Membrane lipids of the marine archaeon Nitrosopumilus maritimus SCM1

Nitrosopumilus maritimus is a marine ammonia-oxidizing archaeon whose membranes are built from ether-linked isoprenoid lipids rather than the ester-linked fatty acid lipids of bacteria and eukaryotes. Cells were grown to stationary phase, collected on filters and extracted with methyl tert-butyl ether and methanol. The extracts were analysed by reverse-phase liquid chromatography with ion mobility mass spectrometry in positive ion mode. Lipids were tentatively annotated against a library of known archaeal lipids.

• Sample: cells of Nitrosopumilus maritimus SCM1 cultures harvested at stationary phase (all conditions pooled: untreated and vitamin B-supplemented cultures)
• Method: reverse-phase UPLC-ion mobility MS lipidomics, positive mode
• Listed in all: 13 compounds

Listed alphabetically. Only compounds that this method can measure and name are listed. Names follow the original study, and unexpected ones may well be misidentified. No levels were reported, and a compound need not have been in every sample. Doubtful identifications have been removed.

• Crenarchaeol
• Diglycosyl-GDGT-2
• Diglycosyl-GDGT-4
• Diglycosyl-hydroxy-GDGT-0
• GDGT-1
• GDGT-2
• Monoglycosyl-crenarchaeol
• Monoglycosyl-GDGT-0
• Monoglycosyl-GDGT-3
• Monoglycosyl-hydroxyl-GDGT-0
• Phospho-dihexose-crenarchaeol
• Phospho-dihexose-GDGT-2
• Phosphohexose-GDGT-3

Every name is a glycerol dibiphytanyl glycerol tetraether (GDGT), either as a core lipid or carrying one or two sugars, a phosphohexose or a phospho-dihexose head group. The list includes crenarchaeol, the cyclohexane-containing tetraether regarded as a marker of Thaumarchaeota, and GDGTs with zero to four cyclopentane rings. The annotations rest on mass and fragmentation matching, so the identity of the sugars in the head groups is not resolved.